Title: Pimelic acid

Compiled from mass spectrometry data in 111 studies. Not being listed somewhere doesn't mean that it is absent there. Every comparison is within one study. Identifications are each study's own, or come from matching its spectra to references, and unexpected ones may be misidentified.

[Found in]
* feces (Homo sapiens); 20 studies
* feces (Mus musculus); 14 studies
* urine (Homo sapiens); 8 studies
* blood serum (Homo sapiens); 7 studies
* blood plasma (Homo sapiens); 7 studies
* blood serum (Mus musculus); 7 studies
* liver (Mus musculus); 5 studies
* colon contents (Mus musculus); 4 studies
* cecal contents (Gallus gallus); 3 studies
* cecal contents (Mus musculus); 3 studies
* blood serum (Rattus norvegicus); 3 studies
* feces (Rattus norvegicus); 2 studies
* cecal content (Rattus norvegicus); 2 studies
* urine (Rattus norvegicus); 2 studies
* leaf (Arabidopsis thaliana); 1 study
* leaf (Arabidopsis thaliana with Pseudomonas syringae); 1 study
* jejunum (Bos grunniens); 1 study
* jejunum (Bos grunniens with Escherichia coli); 1 study
* jejunum (Bos grunniens with Escherichia coli with Pediococcus pentosaceus); 1 study
* blood plasma (Bos taurus); 1 study
* rumen fluid (Bos taurus); 1 study
* feces (Bos taurus); 1 study
* blood serum (Capra hircus); 1 study
* feces (Felis catus); 1 study
* saliva (Homo sapiens); 1 study
* thrombus (Homo sapiens); 1 study
* beer residue (Hordeum vulgare with Triticum dicoccon); 1 study
* feces (Manis javanica with Manis pentadactyla); 1 study
* seed (Medicago truncatula); 1 study
* duodenal contents (Mus musculus); 1 study
* jejunal contents (Mus musculus); 1 study
* ileal contents (Mus musculus); 1 study
* hepatocellular carcinoma (Mus musculus); 1 study
* feces (Mus musculus with Rhizopus microsporus); 1 study
* gastrocnemius muscle (Mus musculus); 1 study
* colon (Mus musculus); 1 study
* gut contents (Mus musculus); 1 study
* blood plasma (Mus musculus); 1 study
* small intestinal content (Mus musculus); 1 study
* fetal serum (Mus musculus); 1 study
* urine (Mus musculus); 1 study
* quadriceps muscle (Mus musculus); 1 study
* brain (Mus musculus); 1 study
* grain (Oryza sativa); 1 study
* rumen fluid (Ovis aries); 1 study
* colonic contents (Ovis aries); 1 study
* blood serum (Ovis aries); 1 study
* intestinal contents (Rattus norvegicus); 1 study
* blood serum (Sus scrofa); 1 study
* feces (Sus scrofa); 1 study
* heart (Sus scrofa); 1 study
* feces (Trachemys scripta elegans); 1 study
* grassland soil (microbial community); 1 study
* supragingival dental plaque (microbial community with Homo sapiens); 1 study

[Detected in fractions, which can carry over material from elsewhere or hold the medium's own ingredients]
* flower, culture medium (Dendrobium officinale); 1 study

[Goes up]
* feces of mice | non-absorbable antibiotics vs saline, both after total lung irradiation | 2.1-fold (n=6)
* feces of gnotobiotic C57BL/6J mice | bacterial colonization vs germ-free, at 9 weeks | 1.7-fold (n=4)
* leaves of 5-week-old Arabidopsis thaliana plants (Col-0 background) | cdk8 mutant vs wild type, both 72 h after P. syringae infection | 1.6-fold (n=4)
* liver of adult male C57BL/6J mice | high-fat diet vs standard diet, wild type | 1.7-fold (n=5)

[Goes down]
* EDTA blood plasma of adults | acute GvHD onset vs no GvHD, both after allogeneic stem cell transplant | 1.9-fold (n=12)
* EDTA blood plasma of adults | transplant recipients at acute GvHD onset vs healthy sibling donors | 1.7-fold (n=12)
* human feces | infants vs their mothers | 2.4-fold (n=65)
* feces of female C57BL/6J mice | antibiotic treatment vs untreated | quantified only in control (n=8)

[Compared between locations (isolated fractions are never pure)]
* Mus musculus | colonic vs duodenal contents, control mice | 4.5-fold higher (n=6)